**Arachidonic acid (entries 1 to 165 of 330)**

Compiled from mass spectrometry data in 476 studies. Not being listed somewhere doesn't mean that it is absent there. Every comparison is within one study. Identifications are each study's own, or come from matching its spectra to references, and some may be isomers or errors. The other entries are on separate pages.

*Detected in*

  blood serum (Homo sapiens) | 45 studies
  blood plasma (Homo sapiens) | 42 studies
  blood serum (Mus musculus) | 40 studies
  feces (Mus musculus) | 34 studies
  feces (Homo sapiens) | 30 studies
  liver (Mus musculus) | 24 studies
  blood serum (Rattus norvegicus) | 11 studies
  cecal contents (Mus musculus) | 10 studies
  blood plasma (Mus musculus) | 9 studies
  colon contents (Mus musculus) | 9 studies
  cecal contents (Gallus gallus) | 6 studies
  brain (Mus musculus) | 6 studies
  hippocampus (Mus musculus) | 5 studies
  heart (Mus musculus) | 5 studies
  blood plasma (Bos taurus) | 4 studies
  colon (Mus musculus) | 4 studies
  intestinal contents (Mus musculus) | 4 studies
  blood plasma (Rattus norvegicus) | 4 studies
  cecal contents (Rattus norvegicus) | 4 studies
  liver (Rattus norvegicus) | 4 studies
  blood serum (Sus scrofa) | 4 studies
  blood serum (Bos taurus) | 3 studies
  gastrocnemius muscle (Mus musculus) | 3 studies
  longissimus dorsi muscle (Ovis aries) | 3 studies
  feces (Bos taurus) | 2 studies
  blood serum (Gallus gallus) | 2 studies
  HEK293 cells (Homo sapiens) | 2 studies
  saliva (Homo sapiens) | 2 studies
  MDA-MB-231 cells (Homo sapiens) | 2 studies
  platelets (Homo sapiens) | 2 studies
  breast milk (Homo sapiens) | 2 studies
  intestinal contents (Larimichthys crocea) | 2 studies
  brown adipocytes (Mus musculus) | 2 studies
  placenta (Mus musculus) | 2 studies
  tumor-associated macrophages (Mus musculus) | 2 studies
  hepatocellular carcinoma (Mus musculus) | 2 studies
  kidney (Mus musculus) | 2 studies
  cerebral cortex (Mus musculus) | 2 studies
  quadriceps muscle (Mus musculus) | 2 studies
  liver (Oncorhynchus mykiss) | 2 studies
  esophagus (Rattus norvegicus) | 2 studies
  milk (Sus scrofa) | 2 studies
  bloodstream form (Trypanosoma brucei) | 2 studies
  intestinal contents (Acrossocheilus fasciatus) | 1 study
  salivary gland (Aedes aegypti) | 1 study
  skin (Ahaetulla prasina) | 1 study
  skin (Anas platyrhynchos) | 1 study
  feces (Andrias davidianus) | 1 study
  larva (Anisakis simplex) | 1 study
  liver (Bos grunniens) | 1 study
  jejunal contents (Bos taurus) | 1 study
  colostrum (Bos taurus) | 1 study
  kefir (Bos taurus) | 1 study
  milk (Bos taurus) | 1 study
  mammary gland (Bos taurus) | 1 study
  mammary epithelial cells (Bos taurus) | 1 study
  milk (Bubalus bubalis) | 1 study
  copepodite (Calanus helgolandicus with Calanus finmarchicus) | 1 study
  ovary (Canis lupus familiaris) | 1 study
  skin (Capra hircus) | 1 study
  rectal contents (Capra hircus) | 1 study
  blood serum (Capra hircus) | 1 study
  ovary (Capra hircus) | 1 study
  uterus (Capra hircus) | 1 study
  cultured cells (Coscinodiscus granii) | 1 study
  cultured cells (Coscinodiscus granii with Lagenisma coscinodisci) | 1 study
  intestine (Ctenopharyngodon idella) | 1 study
  intestinal contents (Cyprinus carpio) | 1 study
  hindgut (Cyprinus carpio) | 1 study
  hindgut (Cyprinus carpio with Aeromonas hydrophila) | 1 study
  head (Drosophila melanogaster) | 1 study
  epidermis (Epinephelus fuscoguttatus x Epinephelus lanceolatus) | 1 study
  hepatopancreas (Eriocheir sinensis) | 1 study
  cultured cells (Euglena gracilis) | 1 study
  blood serum (Felis catus) | 1 study
  feces (Felis catus) | 1 study
  lung (Gallus gallus) | 1 study
  lung (Gallus gallus with Avian orthoavulavirus 1) | 1 study
  ileal contents (Gallus gallus) | 1 study
  blood plasma (Gallus gallus) | 1 study
  blood plasma (Gallus gallus with Mycoplasma synoviae) | 1 study
  seminal plasma (Gallus gallus) | 1 study
  cecum (Gallus gallus) | 1 study
  HD11 cells (Gallus gallus) | 1 study
  liver (Gallus gallus) | 1 study
  subcutaneous adipose tissue (Gallus gallus domesticus) | 1 study
  liver (Homo sapiens) | 1 study
  iPSC-derived cardiomyocytes (Homo sapiens) | 1 study
  HL-60 cells (Homo sapiens) | 1 study
  myometrium (Homo sapiens) | 1 study
  NCI-H2452 cells (Homo sapiens) | 1 study
  vaginal secretion (Homo sapiens) | 1 study
  seminal plasma (Homo sapiens) | 1 study
  Huh7 cells (Homo sapiens) | 1 study
  H1792 cells (Homo sapiens) | 1 study
  colostrum (Homo sapiens) | 1 study
  A549 cells (Homo sapiens) | 1 study
  colon (Homo sapiens) | 1 study
  left atrial appendage (Homo sapiens) | 1 study
  skin fibroblasts (Homo sapiens) | 1 study
  tear fluid (Homo sapiens) | 1 study
  kidney (Homo sapiens) | 1 study
  biliary organoids (Homo sapiens) | 1 study
  AGS cells (Homo sapiens with Helicobacter pylori) | 1 study
  AGS cells (Homo sapiens with Helicobacter pylori with Latilactobacillus sakei) | 1 study
  AGS cells (Homo sapiens) | 1 study
  corneal epithelial cells (Homo sapiens) | 1 study
  corneal epithelial cells (Homo sapiens with Panax notoginseng) | 1 study
  breast (Homo sapiens) | 1 study
  bronchial epithelial lining fluid (Homo sapiens) | 1 study
  Ramos cells (Homo sapiens) | 1 study
  B cells (Homo sapiens) | 1 study
  B cells (Homo sapiens with Human gammaherpesvirus 4) | 1 study
  PC-3M cells (Homo sapiens) | 1 study
  skin (Homo sapiens) | 1 study
  meconium (Homo sapiens) | 1 study
  sputum (Homo sapiens) | 1 study
  leukocytes (Homo sapiens) | 1 study
  HepaRG cells (Homo sapiens) | 1 study
  blood plasma (Homo sapiens with Trypanosoma brucei) | 1 study
  uterine fluid (Homo sapiens) | 1 study
  semen (Homo sapiens) | 1 study
  MCF-7 cells (Homo sapiens) | 1 study
  HSC-3 cells (Homo sapiens) | 1 study
  activated T cells (Homo sapiens) | 1 study
  milk (Homo sapiens) | 1 study
  pancreatic islets (Homo sapiens) | 1 study
  glioblastoma xenograft (Homo sapiens with Mus musculus) | 1 study
  nasal mucus (Homo sapiens) | 1 study
  Jurkat cells (Homo sapiens) | 1 study
  regulatory T cells (Homo sapiens) | 1 study
  colorectum (Homo sapiens) | 1 study
  follicular fluid (Homo sapiens) | 1 study
  pancreas (Homo sapiens) | 1 study
  Panc 10.05 cells (Homo sapiens) | 1 study
  ISE6 cells (Ixodes scapularis) | 1 study
  ISE6 cells (Ixodes scapularis with Anaplasma phagocytophilum) | 1 study
  ISE6 cells (Ixodes scapularis with Borrelia burgdorferi) | 1 study
  ISE6 cells (Ixodes scapularis with Rickettsia buchneri) | 1 study
  anterior insular cortex (Macaca fascicularis) | 1 study
  parietal cortex (Macaca fascicularis) | 1 study
  primary visual cortex (Macaca fascicularis) | 1 study
  colon (Macaca fascicularis) | 1 study
  feces (Manis javanica with Manis pentadactyla) | 1 study
  intestinal contents (Micropterus salmoides) | 1 study
  glioblastoma (Mus musculus) | 1 study
  RAW264.7 cells (Mus musculus) | 1 study
  bone marrow-derived dendritic cells (Mus musculus) | 1 study
  chondrocytes (Mus musculus) | 1 study
  duodenal contents (Mus musculus) | 1 study
  jejunal contents (Mus musculus) | 1 study
  ileal contents (Mus musculus) | 1 study
  EO771 cells (Mus musculus) | 1 study
  sperm (Mus musculus) | 1 study
  hematopoietic stem cells (Mus musculus) | 1 study
  testis (Mus musculus) | 1 study
  stomach (Mus musculus) | 1 study
  feces (Mus musculus with Chlamydia muridarum) | 1 study
  femur (Mus musculus) | 1 study
  heart left ventricle (Mus musculus) | 1 study
  group 2 innate lymphoid cells (Mus musculus) | 1 study
  feces (Mus musculus with Rhizopus microsporus) | 1 study
  Kupffer cells (Mus musculus) | 1 study
  jejunum (Mus musculus) | 1 study
  medial prefrontal cortex (Mus musculus) | 1 study